## Mouse liver metabolites under 2-hour nighttime restricted feeding versus an ad libitum regular diet (positive-mode LC-MS)

Young male C57BL/6J mice received the standard AIN-93G purified diet for two weeks, either freely or only during a 2-hour window early in the dark phase. The restricted schedule was used as a model of caloric restriction, which in many organisms delays age-related decline. Livers were then profiled by untargeted reverse-phase LC-MS.

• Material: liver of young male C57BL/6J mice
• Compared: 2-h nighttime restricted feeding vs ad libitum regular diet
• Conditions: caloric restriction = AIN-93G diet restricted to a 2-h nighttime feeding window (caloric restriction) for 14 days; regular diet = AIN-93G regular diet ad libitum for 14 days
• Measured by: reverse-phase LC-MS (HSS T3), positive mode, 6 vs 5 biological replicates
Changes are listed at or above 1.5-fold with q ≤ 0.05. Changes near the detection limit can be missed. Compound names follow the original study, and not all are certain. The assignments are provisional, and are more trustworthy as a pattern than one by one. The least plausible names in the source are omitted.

Of 171 compounds tested, 12 were higher and 4 lower in “caloric restriction” than in “regular diet”.

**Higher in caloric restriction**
• DG 16:0_16:1	3.8×
• Putrescine	2.4×
• DG 16:0_18:1	2.3×
• Hypotaurine	2.3×
• PC 16:0_16:1	2.2×
• EPA	2.2×
• MG 18:1	2×
• LPE 16:1	2×
• PC 14:0_16:0	2×
• PC 18:0_20:3	1.8×
• Taurodeoxycholic acid	1.6×
• LPC 14:0	1.5×

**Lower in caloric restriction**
• NADP+	1.9×
• N1-Methyl-2-pyridone-5-carboxamide	1.7×
• Xanthosine	1.6×
• Phe-Phe	1.6×

Most of the rise is in glycerolipids and glycerophospholipids, led by diacylglycerol 16:0_16:1 (up 3.8-fold), along with several phosphatidylcholines and a lysophosphatidylethanolamine carrying a 16:1 chain. Putrescine and hypotaurine also roughly double. Because the restricted mice ate only within a brief window, their time since the last meal at sacrifice probably differs from that of the freely fed controls, and this may contribute to the lipid changes.